**Vomifoliol**

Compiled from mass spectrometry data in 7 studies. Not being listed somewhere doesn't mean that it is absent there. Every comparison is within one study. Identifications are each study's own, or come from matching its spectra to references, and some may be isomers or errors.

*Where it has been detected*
tea infusion (Camellia sinensis): 1 study
leaf (Camellia sinensis): 1 study
leaf (Nicotiana tabacum): 1 study
shoot (Solanum tuberosum): 1 study

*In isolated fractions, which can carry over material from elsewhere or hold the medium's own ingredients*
cell suspension culture, soluble fraction (Arabidopsis thaliana): 1 study
hydroponic culture solution, root exudates (Pseudostellaria heterophylla): 1 study
hydroponic culture solution, root exudates (Pseudostellaria heterophylla with Peucedanum praeruptorum): 1 study
wine, glycosidically-bound volatiles (Vitis vinifera with Saccharomyces cerevisiae): 1 study